Metabolites in control human nasopharyngeal carcinoma HONE-1 cells, positive-ion LC-MS

HONE-1 is a human nasopharyngeal carcinoma cell line. These are control cells from a study of IDH1 knockout and overexpression, treated with saline vehicle for 36 hours. IDH1 is the cytosolic isocitrate dehydrogenase that makes α-ketoglutarate and NADPH. Cold methanol extracts were profiled by untargeted positive-mode LC-MS.

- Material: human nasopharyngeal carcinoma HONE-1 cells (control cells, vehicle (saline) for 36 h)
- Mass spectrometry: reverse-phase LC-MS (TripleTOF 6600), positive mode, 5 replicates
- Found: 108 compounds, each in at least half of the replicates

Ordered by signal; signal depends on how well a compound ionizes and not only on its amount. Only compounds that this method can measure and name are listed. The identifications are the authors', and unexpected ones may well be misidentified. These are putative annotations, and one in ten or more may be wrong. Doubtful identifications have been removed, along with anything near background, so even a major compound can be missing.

- LPC 16:0
- LPC 18:1
- LPC O-16:0
- LPC 16:1
- UDP
- Hypoxanthine
- PC 16:0_16:1
- SM 18:1;O2/16:0
- PC 18:0_20:3
- PC 14:0_16:0
- CAR 16:0
- Phenylalanine
- Sphingosine
- LPC 20:4
- CAR 4:0
- NAD+
- 2-Hydroxyglutaric acid
- LPC 18:2
- LPC O-18:0
- MG 16:0
- PE 18:1_18:1
- LPE 16:1
- Creatine
- LPC 14:0
- PC 18:0_22:6
- Isoleucine
- Pyruvic acid
- PE P-18:0/20:4
- LPC 20:3
- CAR 18:1
- Phosphocholine
- Tyr-Gly
- LPC 22:6
- Inosine
- Arginine
- Tyrosine
- CAR 14:0
- 5'-Methylthioadenosine
- Leu-Phe
- Pantothenic acid
- Choline
- Aspartic acid
- PC 18:0_22:5
- S-Adenosylhomocysteine
- Sphinganine
- Adenosine
- Uridine
- Guanosine
- 1-Methyladenosine
- AMP
- CAR 2:0
- MG 14:0
- CAR 5:0
- Proline
- CAR 16:1
- LPE P-16:0
- FMN
- Pyroglutamic acid
- LPC O-18:1
- DG 18:1_18:1
- Methionine
- CAR 18:0
- CAR 3:0
- cis-Aconitic acid
- Pro-Ser
- Asparagine
- Leu-Met
- Glucose 6-phosphate
- Hypotaurine
- Alanine
- Ile-Ile
- Riboflavin
- Deoxyadenosine
- Asp-Phe
- 3-Methyl-2-oxobutanoic acid
- Cholesterol sulfate
- Leu-Asn
- Pro-Ile
- His-Ile
- CMP-N-acetylneuraminic acid
- Pro-Leu
- Pro-Val
- Gly-Leu
- Glucose
- Gly-Tyr
- Asn-Phe
- Asn-Leu
- Asp-Leu
- Phosphocreatine
- Thr-Phe
- Leu-Arg
- Leu-Gly
- Tyr-Ser
- Leu-Ala
- Thr-Leu
- Ile-Gln
- Leu-Val
- Ile-Met
- Ala-Phe
- Arg-Phe
- Ala-Tyr
- Ser-Leu
- Ala-Ala
- Val-Phe
- Ornithine
- Ala-Ile
- Val-Val
- Ile-Leu

Lysophosphatidylcholines and phosphatidylcholines lead the list, alongside hypoxanthine and UDP. Many short dipeptides are detected further down, likely reflecting protein turnover.